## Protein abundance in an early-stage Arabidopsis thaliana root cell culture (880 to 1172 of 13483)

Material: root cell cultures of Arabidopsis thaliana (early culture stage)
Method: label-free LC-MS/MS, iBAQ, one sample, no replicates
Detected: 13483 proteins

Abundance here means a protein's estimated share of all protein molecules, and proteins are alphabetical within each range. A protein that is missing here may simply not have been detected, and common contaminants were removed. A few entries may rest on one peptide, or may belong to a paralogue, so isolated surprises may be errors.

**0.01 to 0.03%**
Oxalate--CoA ligase (AAE3)
Adenylate kinase isoenzyme 6 homolog (AAK6)
Choline/ethanolaminephosphotransferase 1 (AAPT1)
Choline/ethanolaminephosphotransferase 2 (AAPT2)
ABC transporter F family member 3 (ABCF3)
Acetyl-CoA carboxylase 1 (ACC1)
Acetyl-coenzyme A carboxylase carboxyl transferase subunit beta, chloroplastic (accD)
ATP-citrate synthase beta chain protein 2 (ACLB-2)
Alanine--glyoxylate aminotransferase 2 homolog 1, mitochondrial (AGT2)
Acetolactate synthase small subunit 2, chloroplastic (AHASS2)
Peroxisomal fatty acid beta-oxidation multifunctional protein AIM1 (AIM1)
Alanine aminotransferase 2, mitochondrial (ALAAT2)
Aldehyde dehydrogenase family 7 member B4 (ALDH7B4)
THO complex subunit 4C (ALY3)
AMP deaminase (AMPD)
Aminopeptidase M1 (APM1)
ADP-ribosylation factor-like protein 8a (ARL8A)
Actin-related protein 4 (ARP4)
At1g13730 (At1g13730)
50S ribosomal protein L20 (At1g16740)
AT1G20220
Phospho-2-dehydro-3-deoxyheptonate aldolase (At1g22410)
E3 ubiquitin-protein ligase RNF170 (At1g22510)
AT1G25260
Peptidyl-prolyl cis-trans isomerase (At1g26550)
(thale cress) hypothetical protein (At1g27090)
Calcyclin-binding protein (At1g30070)
Inner membrane localized protein (At1g42960)
Polypyrimidine tract-binding protein homolog 3 (At1g43190)
(thale cress) hypothetical protein (At1g53760)
Phosphoglycerate kinase 2, chloroplastic (At1g56190)
Uncharacterized GPI-anchored protein At1g61900 (At1g61900)
Beta-ketoacyl-[acyl-carrier-protein] synthase III, chloroplastic (At1g62640)
Ribulose-phosphate 3-epimerase (At1g63290)
AR401 (At1g66680)
Probable phosphoribosylformylglycinamidine synthase, chloroplastic/mitochondrial (At1g74260)
Translation initiation factor IF-2 like protein (At1g76810)
DNA helicase (At2g03270)
At2g19385 (At2g19385)
Probable N-acetyl-gamma-glutamyl-phosphate reductase, chloroplastic (At2g19940)
NADH dehydrogenase [ubiquinone] 1 alpha subcomplex subunit 9, mitochondrial (At2g20360)
(thale cress) hypothetical protein (At2g21620)
3-hydroxyacyl-[acyl-carrier-protein] dehydratase (At2g22230)
Uncharacterized protein At2g22400 (At2g22400)
AT2G30200
Alpha/beta-Hydrolases superfamily protein (At2g32520)
(thale cress) hypothetical protein (At2g35790)
Uncharacterized protein At2g42710 (At2g42710)
AT2G45730
Adenine nucleotide alpha hydrolases-like superfamily protein (At2g47710)
Histidine--tRNA ligase, cytoplasmic (At3g02760)
Probable NADH dehydrogenase [ubiquinone] 1 alpha subcomplex subunit 12 (At3g03100)
Tryptophan--tRNA ligase, cytoplasmic (At3g04600)
AT3G07480
Transmembrane emp24 domain-containing protein p24beta2 (At3g07680)
AT3G07720
ARM repeat superfamily protein (At3g08943)
AT3G11070
Peroxisomal 2,4-dienoyl-CoA reductase [(3E)-enoyl-CoA-producing] (At3g12800)
Uncharacterized protein At3g23325 (At3g23325)
AT3G23570
AT3G44100
Nicalin (At3g44330)
Histone H2B.8 (At3g53650)
Lipoyl-binding domain-containing protein (At3g56130)
RNA cytidine acetyltransferase 2 (At3g57940)
Importin beta-like SAD2 homolog (At3g59020)
Probable fructokinase-4 (At3g59480)
Allyl alcohol dehydrogenase-like protein (At3g59840)
Phosphoglycerate mutase family protein (At3g60450)
Probable pre-mRNA-splicing factor ATP-dependent RNA helicase DEAH2 (At3g62310)
Uncharacterized protein At3g62360 (At3g62360)
Endoglucanase 17 (At4g02290)
Uncharacterized protein At4g02480 (At4g02480)
Putative transferase At4g12130, mitochondrial (At4g12130)
Membrane lipoprotein (At4g17085)
Adenylosuccinate lyase (At4g18440)
Putative cytochrome P450 protein (At4g22690)
Probable diphthine methyl ester synthase (At4g31790)
AT4G32605 protein (At4g32605)
Uncharacterized protein At5g02240 (At5g02240)
Histone H2B.9 (At5g02570)
AT5g05210/K2A11_8 (At5g05210)
AT5G08060
Uncharacterized protein At5g11240 (At5g11240)
NADH dehydrogenase [ubiquinone] iron-sulfur protein 7, mitochondrial (At5g11770)
Uncharacterized protein (At5g11810)
Selenoprotein O (At5g13030)
Mitochondrial substrate carrier family protein (At5g15640)
tRNA (guanine(26)-N(2))-dimethyltransferase 1 (At5g15810)
At5g16040 (At5g16040)
AT5G19290
(thale cress) hypothetical protein (At5g20400)
Zinc finger ZPR1-type domain-containing protein (At5g22480)
AT5G25757
(thale cress) hypothetical protein (At5g27760)
Probable mitochondrial saccharopine dehydrogenase-like oxidoreductase At5g39410 (At5g39410)
Transmembrane protein (At5g53650)
Probable bifunctional methylthioribulose-1-phosphate dehydratase/enolase-phosphatase E1 (At5g53850)
Probable histone H2A.7 (At5g59870)
AT5G60160
AT5G63620
RuvB-like helicase (At5g67630)
Protein BOLA4, chloroplastic/mitochondrial (BOLA4)
Ribosome biogenesis protein BRX1 homolog 2 (BRIX1-2)
DExH-box ATP-dependent RNA helicase DExH12 (BRR2A)
Acetyl-coenzyme A carboxylase carboxyl transferase subunit alpha, chloroplastic (CAC3)
Probable cinnamyl alcohol dehydrogenase 1 (CAD1)
Protein C2-DOMAIN ABA-RELATED 1 (CAR1)
Chaperone protein ClpB3, chloroplastic (CLPB3)
29 kDa ribonucleoprotein, chloroplastic (CP29A)
RNA-binding protein CP29B, chloroplastic (CP29B)
31 kDa ribonucleoprotein, chloroplastic (CP31A)
Elongation factor G, chloroplastic (CPEFG)
Chaperonin 60 subunit beta 2, chloroplastic (CPN60B2)
COP9 signalosome complex subunit 3 (CSN3)
COP9 signalosome complex subunit 5a (CSN5A)
Cold shock domain-containing protein 4 (CSP4)
Cullin-1 (CUL1)
Sterol 14-demethylase (CYP51G1)
Bifunctional L-3-cyanoalanine synthase/cysteine synthase C1, mitochondrial (CYSC1)
4-hydroxy-tetrahydrodipicolinate reductase 1, chloroplastic (DAPB1)
Protein DNA-DAMAGE INDUCIBLE 1 (DDI1)
Protease Do-like 9 (DEGP9)
DEK domain-containing chromatin-associated protein 2 (DEK2)
3-dehydroquinate synthase, chloroplastic (DHQS)
Protein DJ-1 homolog A (DJ1A)
Phragmoplastin DRP1E (DRP1E)
Dynamin-2B (DRP2B)
Calcium-transporting ATPase 1, endoplasmic reticulum-type (ECA1)
Very-long-chain enoyl-CoA reductase (ECR)
YTH domain-containing protein ECT4 (ECT4)
Eukaryotic translation initiation factor 2 subunit beta (EIF2B)
Arginine--tRNA ligase, chloroplastic/mitochondrial (EMB1027)
Chorismate synthase, chloroplastic (EMB1144)
EMB1241
Glutathione reductase, chloroplastic (EMB2360)
emb2742
Cytosolic enolase 3 (ENO3)
Protein EXORDIUM (EXO)
Protein FATTY ACID EXPORT 1, chloroplastic (FAX1)
Mitochondrial fission 1 protein B (FIS1B)
Flowering locus K homology domain (FLK)
Clustered mitochondria protein (FMT)
Bifunctional protein FolD 2 (FOLD2)
NADH dehydrogenase [ubiquinone] iron-sulfur protein 4, mitochondrial (FRO1)
Phytochrome-associated serine/threonine-protein phosphatase 3 (FYPP3)
Aminomethyltransferase, mitochondrial (GDCST)
ATPase GET3A (GET3A)
Glutamate-1-semialdehyde 2,1-aminomutase 2, chloroplastic (GSA2)
Glutathione S-transferase U24 (GSTU24)
DNA gyrase subunit B, mitochondrial (GYRBM)
Histone acetyltransferase type B catalytic subunit (HAG2)
ATP phosphoribosyltransferase 2, chloroplastic (HISN1B)
Imidazole glycerol phosphate synthase hisHF, chloroplastic (HISN4)
Hydroxymethylglutaryl-CoA synthase (HMGS)
Indole-3-glycerol phosphate synthase, chloroplastic (IGPS)
Importin subunit alpha-3 (IMPA3)
2-isopropylmalate synthase 2, chloroplastic (IPMS2)
Inositol-tetrakisphosphate 1-kinase 1 (ITPK1)
Jacalin-related lectin 16 (JAL16)
Probable voltage-gated potassium channel subunit beta (KAB1)
Leucine aminopeptidase 2, chloroplastic (LAP2)
GTPase LSG1-2 (LSG1-2)
Sm-like protein LSM3B (LSM3B)
Protein mago nashi homolog (MAGO)
Elongation factor G-2, mitochondrial (MEFG2)
MICOS complex subunit MIC60, mitochondrial (MIC60)
Protein MODIFIER OF SNC1 11 (MOS11)
Mitochondrial pyruvate carrier 1 (MPC1)
WD-40 repeat-containing protein MSI2 (MSI2)
Cytochrome b (MT-CYB)
Methylenetetrahydrofolate reductase (NADH) 2 (MTHFR2)
GDP-mannose 4,6 dehydratase 2 (MUR1)
N-terminal acetyltransferase A complex catalytic subunit NAA10 (NAA10)
Acetylglutamate kinase, chloroplastic (NAGK)
TSA1-like protein (NAI2)
Nucleosome assembly protein 1;3 (NAP1;3)
External alternative NAD(P)H-ubiquinone oxidoreductase B2, mitochondrial (NDB2)
NifU-like protein 4, mitochondrial (NIFU4)
DNA-directed RNA polymerases II, IV and V subunit 3 (NRPB3)
DNA-directed RNA polymerases II and IV subunit 5A (NRPB5A)
DNA-directed RNA polymerases II and V subunit 8A (NRPB8A)
Outer envelope pore protein 16-1, chloroplastic (OEP161)
Outer envelope pore protein 16-3, chloroplastic/mitochondrial (OEP163)
Dolichyl-diphosphooligosaccharide--protein glycosyltransferase subunit 1B (OST1B)
Polyadenylate-binding protein 5 (PAB5)
Polyadenylate-binding protein 1 (PABN1)
Probable plastid-lipid-associated protein 3, chloroplastic (PAP3)
Bifunctional aspartate aminotransferase and glutamate/aspartate-prephenate aminotransferase (PAT)
Anthranilate phosphoribosyltransferase, chloroplastic (PAT1)
Patellin-4 (PATL4)
Phosphoenolpyruvate carboxykinase (ATP) 2 (PCK2)
Protein disulfide isomerase-like 1-6 (PDIL1-6)
Pyrophosphate--fructose 6-phosphate 1-phosphotransferase subunit alpha 1 (PFP-ALPHA1)
Glucose-6-phosphate isomerase 1, chloroplastic (PGI1)
Glucose-6-phosphate isomerase, cytosolic (PGIC)
6-phosphogluconolactonase 3, chloroplastic (PGL3)
Aquaporin PIP2-7 (PIP2-7)
Plant intracellular Ras-group-related LRR protein 9 (PIRL9)
PLAT domain-containing protein 1 (PLAT1)
Peroxisomal and mitochondrial division factor 2 (PMD2)
16 kDa phloem protein 2 (PP16-2)
Soluble inorganic pyrophosphatase 6, chloroplastic (PPA6)
Small ribosomal subunit protein mS86 (rPPR1) (PPR336)
PRA1 family protein B2 (PRA1B2)
Presequence protease 1, chloroplastic/mitochondrial (PREP1)
Probable protein arginine N-methyltransferase 3 (PRMT3)
Pre-mRNA-processing factor 19 homolog 1 (PRP19A)
Pre-mRNA-processing factor 39-1 (PRP39-1)
Pre-mRNA-processing-splicing factor 8A (PRP8A)
Ribose-phosphate pyrophosphokinase 1, chloroplastic (PRS1)
Ribose-phosphate pyrophosphokinase 5, chloroplastic (PRS5)
Glucosidase 2 subunit beta (PSL4)
Protein-tyrosine-phosphatase PTP1 (PTP1)
Vesicle-associated protein 1-1 (PVA11)
Cytochrome b-c1 complex subunit 7-1, mitochondrial (QCR7-1)
Ras-related protein RABD2b (RABD2B)
Ras-related protein RABG3f (RABG3F)
Small ribosomal subunit protein RACK1y (RACK1B)
Ubiquitin receptor RAD23c (RAD23C)
Ran-binding protein 1 homolog c (RANBP1C)
Polyadenylate-binding protein RBP47B (RBP47B)
Polyadenylate-binding protein RBP47B' (RBP47B')
RGG repeats nuclear RNA binding protein B (RGGB)
RGG repeats nuclear RNA binding protein C (RGGC)
DEAD-box ATP-dependent RNA helicase 51 (RH51)
DEAD-box ATP-dependent RNA helicase 9, mitochondrial (RH9)
Trifunctional UDP-glucose 4,6-dehydratase/UDP-4-keto-6-deoxy-D-glucose 3,5-epimerase/UDP-4-keto-L-rhamnose-reductase RHM1 (RHM1)
Trifunctional UDP-glucose 4,6-dehydratase/UDP-4-keto-6-deoxy-D-glucose 3,5-epimerase/UDP-4-keto-L-rhamnose-reductase RHM2 (RHM2)
Protein RISC-INTERACTING CLEARING 3'-5' EXORIBONUCLEASE 1 (RICE1)
Probable inactive receptor kinase RLK902 (RLK902)
Large ribosomal subunit protein uL22z (RPL17A)
Large ribosomal subunit protein uL29w (RPL35D)
Large ribosomal subunit protein eL8z (RPL7AA)
26S proteasome non-ATPase regulatory subunit 12 homolog A (RPN5A)
26S proteasome non-ATPase regulatory subunit 6 homolog (RPN7)
Small ribosomal subunit protein uS8x (RPS15AD)
Small ribosomal subunit protein uS19m (RPS19)
Small ribosomal subunit protein eS19x (RPS19C)
Small ribosomal subunit protein eS21y (RPS21C)
Small ribosomal subunit protein eS26x (RPS26C)
Small ribosomal subunit protein uS3x (RPS3C)
Small ribosomal subunit protein eS6z (RPS6A)
Small ribosomal subunit protein eS8y (RPS8B)
26S proteasome regulatory subunit 6A homolog A (RPT5A)
Serine/arginine-rich splicing factor RS41 (RS41)
Reticulon-like protein B2 (RTNLB2)
Protein S40-1 (S40-1)
3'(2'),5'-bisphosphate nucleotidase 1 (SAL1)
S-adenosylmethionine synthase 2 (SAM2)
SUMO-conjugating enzyme SCE1 (SCE1)
Serine/arginine-rich SC35-like splicing factor SCL30A (SCL30A)
Serine decarboxylase (SDC)
S-formylglutathione hydrolase (SFGH)
Protein SGT1 homolog B (SGT1B)
Spermine synthase (SPMS)
Probable sucrose-phosphatase 2 (SPP2)
Serine/arginine-rich splicing factor SR34A (SR34A)
Thiosulfate/3-mercaptopyruvate sulfurtransferase 1, mitochondrial (STR1)
Small ubiquitin-related modifier 2 (SUMO2)
TPR repeat-containing thioredoxin TDX (TDX)
Protein TIC110, chloroplastic (TIC110)
Protein TIC 40, chloroplastic (TIC40)
Eukaryotic translation initiation factor 3 subunit D (TIF3D1)
Mitochondrial import inner membrane translocase subunit TIM13 (TIM13)
Mitochondrial import inner membrane translocase subunit TIM23-2 (TIM23-2)
Mitochondrial import inner membrane translocase subunit TIM50 (TIM50)
Mitochondrial import inner membrane translocase subunit TIM8 (TIM8)
Transmembrane 9 superfamily member 3 (TMN3)
Transmembrane 9 superfamily member 7 (TMN7)
Transmembrane 9 superfamily member 8 (TMN8)
Mitochondrial import receptor subunit TOM20-2 (TOM20-2)
Protein TOPLESS (TPL)
Thioredoxin M2, chloroplastic (TRXM2)
TSBtype2
Ribonuclease TUDOR 2 (TSN2)
Splicing factor U2af small subunit A (U2AF35A)
UBP1-associated protein 2C (UBA2C)
Ubiquitin-conjugating enzyme E2 27 (UBC27)
Ubiquitin C-terminal hydrolase 13 (UBP13)
Ubiquitin-conjugating enzyme E2 variant 1D (UEV1D)
Bifunctional UDP-glucose 4-epimerase and UDP-xylose 4-epimerase 3 (UGE3)
UTP--glucose-1-phosphate uridylyltransferase 2 (UGP2)
Uridine/cytidine kinase UKL1, chloroplastic (UKL2)
UDP-glucuronic acid decarboxylase 1 (UXS1)
Vesicle-associated membrane protein 713 (VAMP713)
Vesicle-associated membrane protein 721 (VAMP721)
Mitochondrial outer membrane protein porin 4 (VDAC4)
V-type proton ATPase subunit E1 (VHA-E1)
Single-stranded DNA-binding protein WHY2, mitochondrial (WHY2)
Acetylornithine aminotransferase, chloroplastic/mitochondrial (WIN1)
Xyloglucan endotransglucosylase/hydrolase protein 24 (XTH24)